# N-Caffeoylputrescine

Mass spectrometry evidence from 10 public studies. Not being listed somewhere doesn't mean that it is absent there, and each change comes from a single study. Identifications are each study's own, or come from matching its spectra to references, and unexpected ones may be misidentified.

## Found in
• leaf (Solanum tuberosum)  2 studies
• bud (Lycium barbarum)  1 study
• fruit and vegetable juice (Malus domestica with Brassica oleracea with Rubus fruticosus with Citrus aurantiifolia with Zingiber officinale)  1 study
• leaf (Nicotiana benthamiana)  1 study
• root (Nicotiana tabacum)  1 study
• fruit (Solanum lycopersicum)  1 study
• leaf (Solanum lycopersicum)  1 study
• shoot (Solanum tuberosum)  1 study
• leaf (Triticum aestivum with Zymoseptoria tritici)  1 study

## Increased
• Zymoseptoria tritici inoculated vs mock-inoculated, 3 days after inoculation, in third leaves of Triticum aestivum cv. Alixan plants: 13x (n=9)
• Zymoseptoria tritici inoculated vs mock-inoculated, 13 days after inoculation, in third leaves of Triticum aestivum cv. Alixan plants: 4.5x (n=9)
• chemical plus bio-organic fertilizer vs chemical fertilizer alone, in roots of Nicotiana tabacum plants grown in rhizoboxes: 8.9x (n=3)
• chemical plus organic fertilizer vs chemical fertilizer alone, in roots of Nicotiana tabacum plants grown in rhizoboxes: 4.1x (n=3)

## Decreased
• rhamnolipid Rh-Est-C12 vs mock spray, both inoculated with Z. tritici, 5 days after treatment, in third leaves of Triticum aestivum cv. Alixan plants: 2.7x (n=9)